**Brain metabolites across Coxsackievirus A6 infection in ICR mice, negative-ion LC-MS**

Coxsackievirus A6 is an enterovirus that causes hand, foot and mouth disease, and severe cases can involve the nervous system. ICR mice were infected, and whole brains were collected 3 or 5 days later alongside brains from uninfected mice. Brain extracts were profiled by untargeted negative-mode LC-MS.

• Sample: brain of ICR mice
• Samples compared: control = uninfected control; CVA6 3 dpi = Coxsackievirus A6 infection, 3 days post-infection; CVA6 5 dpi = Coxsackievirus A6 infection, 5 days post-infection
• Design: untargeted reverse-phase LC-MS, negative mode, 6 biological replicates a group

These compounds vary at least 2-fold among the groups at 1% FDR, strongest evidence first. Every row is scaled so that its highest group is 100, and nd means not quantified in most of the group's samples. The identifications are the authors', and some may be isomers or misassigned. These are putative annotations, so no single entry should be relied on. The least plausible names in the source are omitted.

| Compound | control | CVA6 3 dpi | CVA6 5 dpi |
| --- | --- | --- | --- |
| Nicotinic acid | 39 | 16 | 100 |
| Serine | 100 | 46 | 33 |
| GTP | 28 | 32 | 100 |
| Allantoin | 42 | 84 | 100 |
| UMP | 35 | 70 | 100 |
| Fructose 1,6-bisphosphate | 59 | 38 | 100 |
| Glycerol 2-phosphate | 100 | 65 | 48 |
| 2-Phosphoglyceric acid or 3-Phosphoglyceric acid | 100 | 51 | 47 |

GTP, UMP, allantoin, nicotinic acid and fructose 1,6-bisphosphate are highest at 5 days after infection. Serine, glycerol 2-phosphate and 2/3-phosphoglycerate are highest in uninfected brain and decline after infection.